# Metabolites of mouse liver after PBS gavage (HILIC, positive ion mode)

Livers came from control mice given phosphate-buffered saline by oral gavage. They were the reference group in a study of the gut fungus Rhizopus microsporus var. rhizopodiformis, which is more common in people with metabolic-associated fatty liver disease and was tested for its effect on liver fat. Tissue extracts were analysed by hydrophilic-interaction chromatography with positive-mode mass spectrometry, which favours amines, choline compounds and other basic metabolites.

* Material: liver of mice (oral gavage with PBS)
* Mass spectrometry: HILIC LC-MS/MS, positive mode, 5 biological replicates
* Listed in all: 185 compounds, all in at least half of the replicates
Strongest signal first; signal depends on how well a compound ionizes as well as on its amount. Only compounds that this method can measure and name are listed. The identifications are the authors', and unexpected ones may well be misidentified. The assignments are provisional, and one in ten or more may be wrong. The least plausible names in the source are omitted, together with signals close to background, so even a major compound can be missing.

LPC 16:0; Glycerophosphocholine; PC 16:0_18:1; LPC 18:2; Nicotinamide; LPC 22:6; Adenosine; Carnitine; Phosphocholine; SM 34:1;O2; PC 18:1_18:1; Betaine; PC 38:4.
PE 18:0_20:4; Taurodeoxycholic acid; AMP; Isoleucine; LPC 15:0; Inosine; PC 16:0_20:4; Creatinine; LPE 18:1; Glutathione; LPC 16:1; Thiamine; PE 34:2.
N6,N6,N6-Trimethyllysine; Glutarylcarnitine; Methionine; PE 18:0_18:2; CAR 4:0;OH; ADMA; SM 18:1;O2/18:0; PC 16:0_16:0; Arginine; Taurochenodeoxycholic acid; LPC 17:0; S-Adenosylmethionine; Maltose.
Lysine; GABA; Ornithine; Leu-Gln; Sphingosine; S-Adenosylhomocysteine; PC 37:6; SM 18:1;O2/24:1; Ala-Arg; Uridine; 3-Methylglutarylcarnitine; Lys-Ala; LPC O-16:0.
Ile-Leu; 2-Aminoadipic acid; CAR 20:4; PC 14:0_16:0; 1-Methylhistidine; PC 16:0_20:5; LPI 20:4; Glu-Arg; Dimethylglycine; PC P-18:0/20:4; LPC 14:0; CAR 3:0; Threonine.
Leu-Gly; Arg-Val; Proline; CAR 18:1; LPC O-18:1; Dihydrothymine; Ile-Phe; Saccharopine; CAR 5:0; CAR 18:0; SM 18:1;O2/20:0; PS 18:0_18:1; CAR 16:0.
Arg-Gly; SM 18:1;O2/22:0; GMP; SM 18:1;O2/18:1; CAR 18:2; PC 37:4; Ile-Pro; Glycerophosphoethanolamine; Cys-Gly; PC O-16:0/18:1; PE P-36:4; Pipecolic acid; LPI 18:0.
SM 18:1;O2/14:0; PC O-16:0/20:4; Cer 18:0;O2/16:0; Gly-Lys; 3-Hydroxyisovalerylcarnitine; Ophthalmic acid; MG 18:2; Leu-Arg; Leu-Met; Leu-Ala; SPB 18:0;O2; N1-Methyl-2-pyridone-5-carboxamide; Pro-Hyp.
Anserine; Ala-Pro; Homoarginine; Met-Gly; Phe-Gly; Lys-Ile; Cysteine-glutathione disulfide; Lys-Val; His-Pro; Cer 18:1;O2/16:0; Arg-Pro; 2-Dimethylamino-6-hydroxypurine; 1-Methylnicotinamide.
1-Methylhistamine; CAR 16:0;OH; PC O-16:0_22:6; Arg-Ser; PC 15:0_16:0; Ile-Thr; N6-Methyllysine; His-Ala; PC P-18:0/22:6; LPE P-16:0; Phosphoethanolamine; Riboflavin; Histamine.
LPS 18:0; 5-Aminopentanoic acid; Aspartic acid; Ala-Leu; LPE 22:4; HexCer 18:1;O2/16:0; N-Acetylhistidine; 4-Guanidinobutanoic acid; N-Acetylarginine; Arg-Asp; His-Glu; Cytosine; Gly-His.
Tyrosine; ADP-ribose; Methylimidazoleacetic acid; 5'-Methylthioadenosine; CAR 16:1; Biopterin; DG 18:2_18:2; Thiamine monophosphate; Guanidoacetic acid; Kynurenic acid; Phe-Ala; Fructose 6-phosphate; CAR 4:0.
Guanosine; Arg-Asn; His-Asn; LPC P-16:0; Leu-Tyr; Ala-Gln; Hypotaurine; Ala-Glu; Argininosuccinic acid; NAD+; His-Thr; Ala-Thr; His-Ser.
Ala-Phe; Cytidine; CAR 6:0; Imidazoleacetic acid; Asn-Gly; CAR 14:0; CDP-ethanolamine; CAR 14:0;OH; Carnosine; Trimethylamine N-oxide; LPI 18:1; UDP; CAR 2:0.
Ergothioneine; LPI 18:2; Adenylosuccinic acid.

Choline-containing species dominate: lysophosphatidylcholines, phosphatidylcholines, glycerophosphocholine and phosphocholine, along with the choline oxidation product betaine. These reflect the liver's large role in phosphatidylcholine synthesis and turnover. Carnitine, which carries fatty acids into mitochondria for oxidation, is also prominent, and a series of acylcarnitines is detected.